Metabolites detected in mouse serum by positive-mode HILIC LC-MS/MS after myocardial ischemia-reperfusion surgery

Male C57BL/6J mice underwent 30 minutes of left anterior descending coronary artery ligation followed by reperfusion, or a sham thoracotomy, and some injured mice had received the Mongolian herbal formula Wulanwendusu-11 by daily gavage for four weeks beforehand. Serum was collected seven days after surgery. The list pools metabolites identified in all groups by hydrophilic-interaction chromatography with positive-ion mass spectrometry.

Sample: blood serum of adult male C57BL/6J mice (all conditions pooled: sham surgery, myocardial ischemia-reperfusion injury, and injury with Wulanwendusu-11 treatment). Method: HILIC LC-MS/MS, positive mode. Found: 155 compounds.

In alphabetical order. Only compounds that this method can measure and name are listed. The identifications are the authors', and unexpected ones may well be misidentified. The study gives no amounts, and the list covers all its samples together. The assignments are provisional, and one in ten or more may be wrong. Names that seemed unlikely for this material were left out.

  1-Methylhistidine
  1-Methylnicotinamide
  2-Aminobutyric acid
  3-Aminoisobutyric acid
  3-Ureidopropionic acid
  Adenine
  Adenosine
  ADMA
  Alanine
  AMP
  Anserine
  Arginine
  Aspartic acid
  Betaine
  Biliverdin
  CAR 10:0
  CAR 10:1
  CAR 12:0
  CAR 12:1
  CAR 14:0
  CAR 14:1
  CAR 14:2
  CAR 16:0
  CAR 16:1
  CAR 18:1
  CAR 18:2
  CAR 2:0
  CAR 3:0
  CAR 4:0
  CAR 4:0;OH
  CAR 5:0
  CAR 5:0;OH
  CAR 6:0
  CAR 8:0
  Carnitine
  Carnosine
  Choline
  Citrulline
  Creatine
  Creatinine
  Cysteine-glutathione disulfide
  Cytidine
  Dimethylglycine
  gamma-Glu-Ala
  gamma-Glu-Gln
  gamma-Glu-Glu
  gamma-Glu-Leu
  gamma-Glu-Phe
  Glu-Arg
  Glu-Ser
  Glu-Thr
  Glutamine
  Glutarylcarnitine
  Glycerophosphocholine
  Glycerophosphoethanolamine
  GMP
  Guanidoacetic acid
  Guanosine
  Hexanoylglycine
  HexCer 18:1;O2/16:0
  Histamine
  Histidine
  Hypoxanthine
  Ile-Leu
  Inosine
  Kynurenic acid
  Kynurenine
  LacCer 18:1;O2/16:0
  Leu-Glu
  Leu-Trp
  Leu-Val
  Leucine
  LPC 14:0
  LPC 16:0
  LPC 16:1
  LPC 17:0
  LPC 18:1
  LPC 20:0
  LPC 20:1
  LPC 20:4
  LPC 20:5
  LPC 22:0
  LPC 22:6
  LPC O-16:0
  LPC O-18:0
  LPC O-18:1
  LPC P-18:1
  LPE 16:1
  LPE 18:0
  LPE 18:1
  LPE 22:4
  LPI 18:0
  LPI 18:1
  LPI 18:2
  LPI 20:4
  Lys-Leu
  Lys-Val
  Lysine
  Methionine
  Methylimidazoleacetic acid
  N-Acetylhistidine
  N-Acetyltryptophan
  N-Monomethylarginine
  N1-Methyl-2-pyridone-5-carboxamide
  N2,N2-Dimethylguanosine
  N6-Methyllysine
  Nicotinamide
  Ornithine
  PC 16:0_16:0
  PC 16:0_18:1
  PC 16:0_18:2
  PC 16:0_20:4
  PC 16:0_20:5
  PC 16:1_22:6
  PC 18:0_18:1
  PC 18:0_18:2
  PC 18:1_18:1
  PC 32:1
  PC 38:3
  PC 38:4
  PC 40:6
  PC O-16:0/18:1
  PC O-16:0/20:4
  PC O-16:0/22:6
  PC P-16:0_18:1
  PE 16:0_22:6
  PE P-36:4
  Phenylacetylglycine
  Phenylalanine
  Phenylpropionylglycine
  Phosphocholine
  Pipecolic acid
  Pro-Hyp
  Proline
  Pyridoxal
  S1P 18:1;O2
  Serine
  Serotonin
  SM 18:1;O2/18:0
  SM 18:1;O2/20:0
  SM 18:1;O2/22:0
  SM 18:1;O2/24:1
  SM 34:1;O2
  SM 36:2;O2
  SPB 18:0;O2
  Sphingosine
  Stachydrine
  Suberoylcarnitine
  Thiamine
  Threonine
  Trigonelline
  Trimethylamine N-oxide
  Tryptophan
  Tyrosine
  Valine

Positive-mode detection picks up amino acids, a long series of acylcarnitines from acetyl to long-chain species, and choline-containing lipids: lysophosphatidylcholines, phosphatidylcholines and sphingomyelins. Plant-derived betaines such as stachydrine and trigonelline likely come from the diet, and trimethylamine N-oxide reflects microbial and liver metabolism of dietary choline.